N-Oleoyl taurine

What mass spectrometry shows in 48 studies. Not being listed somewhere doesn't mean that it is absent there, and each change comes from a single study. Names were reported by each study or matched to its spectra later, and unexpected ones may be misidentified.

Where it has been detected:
  blood plasma (Homo sapiens) [12 studies]
  blood serum (Mus musculus) [7 studies]
  blood serum (Homo sapiens) [5 studies]
  liver (Mus musculus) [3 studies]
  cecal contents (Mus musculus) [2 studies]
  gastrocnemius muscle (Mus musculus) [2 studies]
  blood plasma (Mus musculus) [2 studies]
  quadriceps muscle (Mus musculus) [2 studies]
  brain (Mus musculus) [2 studies]
  head (Drosophila melanogaster) [1 study]
  feces (Felis catus) [1 study]
  HEK293 cells (Homo sapiens) [1 study]
  Ramos cells (Homo sapiens) [1 study]
  PC-3M cells (Homo sapiens) [1 study]
  skin (Homo sapiens) [1 study]
  patient-derived xenograft tumor (Homo sapiens with Mus musculus) [1 study]
  breast tumor (Homo sapiens) [1 study]
  feces (Homo sapiens) [1 study]
  MCF-7 cells (Homo sapiens) [1 study]
  MDA-MB-231 cells (Homo sapiens) [1 study]
  glioblastoma xenograft (Homo sapiens with Mus musculus) [1 study]
  pancreas (Homo sapiens) [1 study]
  Panc 10.05 cells (Homo sapiens) [1 study]
  lung (Mus musculus) [1 study]
  lens fiber cells (Mus musculus) [1 study]
  epididymal white adipose tissue (Mus musculus) [1 study]
  skeletal muscle (Mus musculus) [1 study]
  visceral white adipose tissue (Mus musculus) [1 study]
  prostate (Mus musculus) [1 study]
  placenta (Mus musculus) [1 study]
  fetal serum (Mus musculus) [1 study]
  cerebral cortex (Mus musculus) [1 study]
  embryonic fibroblasts (Mus musculus) [1 study]
  striatum (Mus musculus) [1 study]
  heart (Mus musculus) [1 study]
  feces (Mus musculus) [1 study]
  blood serum (Rattus norvegicus) [1 study]

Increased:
  transplant recipients at acute GVHD onset vs healthy sibling donors — human EDTA blood plasma from adults in HLA-identical sibling stem cell transplant pairs — 1.6-fold (n=26)
  Pkm2 knockout (4-hydroxytamoxifen-induced Cre-ER) vs wild type — immortalized mouse embryonic fibroblasts (Pkm2 floxed, Cre-ER) — 1.7-fold (n=4)
  alimentary small cell lymphoma vs healthy — feces of pet cats — 4.8-fold (n=11)
  postnatal day 9 vs postnatal day 6 — lenses of wild-type C57BL/6J mice — 1.6-fold (n=4)
  cigarette smoke vs filtered air, 3 months — lung of female ApoE-/- mice — 2-fold (n=9)
  cigarette smoke vs filtered air, 6 months — lung of female ApoE-/- mice — 2-fold (n=9)
  methylation-defective PKM2 (3RK) vs wild-type PKM2, both re-expressed in PKM2 knockout cells — human MCF-7 breast cancer cells — 1.6-fold (n=4)
  KMT9α siRNA knockdown vs control siRNA (72 h) — human PC-3M prostate cancer cells — 2.3-fold (n=6)
  acute wound edge day 1 vs unwounded skin — skin biopsies from the lower leg of older human adults — 2.4-fold (n=13)
  acute wound edge day 7 vs unwounded skin — skin biopsies from the lower leg of older human adults — 9.1-fold (n=13)
  acute wound edge day 7 vs day 1 — skin biopsies from the lower leg of older human adults — 2.1-fold (n=13)
  chronic venous ulcer edge vs unwounded skin — skin biopsies from the lower leg of older human adults — 2.9-fold (n=9)

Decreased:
  antibiotic treatment vs untreated — feces of female C57BL/6J mice — 8-fold (n=8)